**Metabolites detected in mouse RAW264.7 macrophages, uninfected or infected with Escherichia coli with or without mcr-3**

Mouse RAW264.7 macrophage-like cells were either mock-treated with PBS or infected with Escherichia coli strains that did or did not carry mcr-3. This mobile gene encodes an enzyme that adds phosphoethanolamine to lipid A, which confers colistin resistance and can dampen TLR4 recognition by the host. Extracellular bacteria were killed with gentamicin, and the cells were harvested 12 hours after infection. Their methanol extracts were profiled by untargeted reverse-phase LC-MS, and the names here cover all conditions together.

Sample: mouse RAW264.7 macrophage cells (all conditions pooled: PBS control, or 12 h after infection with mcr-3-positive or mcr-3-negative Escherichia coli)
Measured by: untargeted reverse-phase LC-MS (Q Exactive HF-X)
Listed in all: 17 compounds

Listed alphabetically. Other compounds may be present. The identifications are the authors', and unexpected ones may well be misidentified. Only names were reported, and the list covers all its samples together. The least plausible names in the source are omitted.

Adenosine
ADP
Choline
FAD
Glu-Leu
Glutamic acid
Glycerophosphocholine
Inosine
Leucine
N1-Acetylspermidine
Nicotinamide
Phenylalanine
Proline
S-Adenosylhomocysteine
Spermidine
Sphinganine
Valine

The names are mostly typical intracellular polar metabolites: amino acids, nucleosides and nucleotides such as adenosine, inosine and ADP, the cofactor FAD and the NAD+ precursor nicotinamide. The polyamine spermidine and its acetylated form, N1-acetylspermidine, are both listed, as are the methyl-cycle product S-adenosylhomocysteine and the phospholipid head-group metabolites choline and glycerophosphocholine. No amounts were given, so the list says nothing about relative abundance.